## Polar metabolites detected in unstimulated mouse bone marrow-derived macrophages (negative ion mode)

Macrophages were derived from the bone marrow of male C57BL/6 mice by culture in L929-conditioned medium, which provides M-CSF, and were left unstimulated. Cell extracts were analysed by HILIC LC-MS in negative ion mode, which favours acids, sugar phosphates and nucleotides. Signal intensities differ between compounds because they ionize differently, so ranks are only a rough guide to amounts.

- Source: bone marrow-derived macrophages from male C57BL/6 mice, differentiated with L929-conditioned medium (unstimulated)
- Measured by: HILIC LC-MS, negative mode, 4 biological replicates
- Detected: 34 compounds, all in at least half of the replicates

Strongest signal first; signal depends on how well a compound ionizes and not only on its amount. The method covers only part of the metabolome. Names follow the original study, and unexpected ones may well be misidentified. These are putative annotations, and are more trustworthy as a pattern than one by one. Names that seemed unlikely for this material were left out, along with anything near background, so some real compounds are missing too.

1. Phosphate
2. Taurine
3. Malic acid
4. N-Acetylneuraminic acid
5. Aspartic acid
6. Itaconic acid
7. 2-Hydroxyglutaric acid
8. 2-Oxoglutaric acid
9. Glycerol 3-phosphate
10. ATP
11. Citric acid
12. Succinic acid
13. Glucose
14. myo-Inositol
15. cis-Aconitic acid
16. UDP-glucose
17. UDP-N-acetylglucosamine
18. 3-Phosphoglyceric acid
19. UTP
20. NADPH
21. GTP
22. Fructose 6-phosphate
23. Carbamoylaspartic acid
24. CMP
25. Sedoheptulose 7-phosphate
26. GDP
27. CTP
28. UDP-glucuronic acid
29. CDP
30. Carnitine
31. Fructose 1,6-bisphosphate
32. Folic acid
33. FAD
34. 6-Phosphogluconic acid

Taurine and the TCA-cycle acids malate, 2-oxoglutarate, citrate and succinate are prominent, along with aspartate and sialic acid (N-acetylneuraminic acid). Itaconate is detected even without stimulation. Nucleotides and nucleotide sugars such as ATP, UTP, UDP-glucose and UDP-N-acetylglucosamine are also present. Residual phosphate-buffered saline from the wash may add to the phosphate signal.